## Plasma lipids in FH-deficient versus FH-wild-type renal cell carcinoma

Loss of fumarate hydratase (FH), the enzyme that hydrates fumarate to malate, defines a distinct and aggressive kidney cancer. Plasma from patients with FH-deficient renal cell carcinoma was compared with plasma from patients whose renal cell carcinomas (clear cell, papillary and translocation types) keep normal FH, using reverse-phase LC–MS lipidomics. Both patient groups spanned tumor stages, and blood was drawn without fasting.

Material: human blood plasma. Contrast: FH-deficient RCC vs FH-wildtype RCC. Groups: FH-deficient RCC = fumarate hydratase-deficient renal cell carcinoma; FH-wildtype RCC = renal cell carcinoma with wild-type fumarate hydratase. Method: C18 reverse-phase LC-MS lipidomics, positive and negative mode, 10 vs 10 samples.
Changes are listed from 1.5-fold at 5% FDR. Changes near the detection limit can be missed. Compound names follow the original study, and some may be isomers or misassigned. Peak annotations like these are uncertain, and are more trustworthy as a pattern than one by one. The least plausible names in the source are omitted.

Of 207 compounds tested, 6 were higher and 12 lower in “FH-deficient RCC” than in “FH-wildtype RCC”.

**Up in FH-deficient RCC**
compound,factor,consistent replicates
Cer 18:0;O2/24:1,2.7×,9/10
Cer 18:0;O2/22:0,2.1×,9/10
Cer 18:1;O2/16:0,1.9×,9/10
Cer 18:0;O2/24:0,1.7×,9/10
PC 18:0_18:1,1.6×,10/10
SM 18:1;O2/24:1,1.5×,9/10

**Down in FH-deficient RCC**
compound,factor,consistent replicates
LPC 14:0,3.9×,10/10
LPC 15:0,3.8×,10/10
LPC O-16:0,3.7×,10/10
LPC 20:3,2.9×,9/10
LPC 16:1,2.9×,10/10
LPC O-18:0,2.6×,10/10
LPC P-16:0,2.5×,9/10
LPC 20:2,2.4×,10/10
LPC 16:0,2.4×,10/10
LPC P-18:0,2.4×,9/10
LPC 20:4,2.2×,9/10
Hex2Cer 18:1;O2/16:0,1.7×,9/10

Lysophosphatidylcholines, including ether-linked and plasmalogen forms, are lower in patients with FH-deficient tumors, while several ceramides with C22–C24 acyl chains and sphingomyelin 18:1;O2/24:1 are higher. The FH-deficient patients were drawn from many more hospitals than the FH-wild-type patients, so collection site may add to the differences.